Lipids detected in positive-ion mode in roots of wild-type Arabidopsis thaliana seedlings

Wild-type Col-0 Arabidopsis seedlings were grown for 14 days on agar medium with DMSO as a solvent control. Roots were harvested separately, and apolar lipids were extracted with hot isopropanol and chloroform/methanol before reverse-phase LC-MS in positive-ion mode. Values were normalized to the dry weight of the extracted material.

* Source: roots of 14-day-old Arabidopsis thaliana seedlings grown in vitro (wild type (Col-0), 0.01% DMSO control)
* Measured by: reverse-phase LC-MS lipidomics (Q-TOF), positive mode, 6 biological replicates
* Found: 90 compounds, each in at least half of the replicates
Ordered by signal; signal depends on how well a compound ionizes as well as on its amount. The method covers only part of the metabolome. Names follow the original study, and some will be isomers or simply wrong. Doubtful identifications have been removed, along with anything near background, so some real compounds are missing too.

* PC 34:2
* PC 36:5
* PC 36:4
* PC 34:3
* PC 36:6
* PC 36:3
* DG 16:0_18:3
* PC 36:2
* PC 34:1
* DG 18:2_18:3
* TG 18:1_18:1_18:1
* TG 18:2_18:3_18:3
* DG 18:3_18:3
* DG 16:0_18:2
* MGDG 18:3_18:3
* DG 18:2_18:2
* TG 18:3_18:3_18:3
* TG 18:1_18:1_18:2
* TG 18:2_18:2_18:3
* GlcCer 18:1;O3/16:0;O
* DGDG 18:3_18:3
* TG 18:1_18:2_18:2
* SE 29:1/18:3
* TG 16:0_18:2_18:3
* TG 16:0_18:3_18:3
* TG 16:0_18:1_18:1
* TG 16:0_18:1_18:2
* TG 18:2_18:2_18:2
* GlcCer 18:1;O3/24:1;O
* PC 32:2
* PE 34:3
* PE 36:5
* PE 34:2
* Coenzyme Q9
* GlcCer 18:1;O3/24:0;O
* TG 16:0_18:2_18:2
* PC 32:3
* PE 36:6
* Docosyl caffeate
* MGDG 16:3_18:3
* PG 34:3
* PE 36:4
* DG 18:1_18:1
* DG 18:1_18:2
* PE 36:3
* MG 18:0
* TG 16:0_16:0_18:3
* Cer 18:1;O3/24:0;O
* TG 16:0_16:0_18:2 or TG 14:0_18:1_18:1
* PG 34:2
* Docosyl ferulate
* MG 16:0
* LPC 18:2
* DG 16:0_18:1
* Cer 18:1;O3/24:1;O
* DG 18:0_18:3
* TG 18:0_18:1_18:1
* HexCer 18:1;O3/22:0;O
* Cer 18:0;O3/24:0;O
* LPC 16:0
* TG 16:0_16:0_18:1
* DGDG 16:0_18:3
* beta-Sitosterol
* GlcCer 18:1;O3/26:0;O
* SE 28:1/18:3
* ASG 29:1;O;Hex;FA 18:3
* ASG 29:1;O;Hex;FA 18:2
* ASG 29:1;O;Hex;FA 16:0
* SE 28:1/18:2
* Cer 18:1;O3/22:0;O
* SE 29:1/18:2
* PE 36:2
* GlcCer 18:1;O3/26:1;O
* TG 16:0_18:0_18:1
* Cer 18:0;O3/22:0;O
* ASG 28:1;O;Hex;FA 16:0
* TG 18:3_18:3_20:1
* ASG 29:2;O;Hex;FA 16:0
* Cer 18:1;O3/26:0;O
* LPC 18:1
* PE 34:1
* DG 16:0_16:0
* ASG 28:1;O;Hex;FA 18:2
* PG 34:1
* LPE 18:2
* ASG 29:2;O;Hex;FA 18:2
* SE 29:1/18:1
* Campesterol
* SE 29:1/16:0
* Cer 18:1;O3/16:0;O

Phosphatidylcholines give the strongest signals, followed by diacylglycerols rich in 18:2 and 18:3 chains and by triacylglycerols. Sterol esters, acylated steryl glucosides and coenzyme Q9, the main ubiquinone of Arabidopsis, are also detected. Some diacylglycerol signal may arise from in-source fragmentation of larger glycerolipids, and ionization efficiency differs between classes.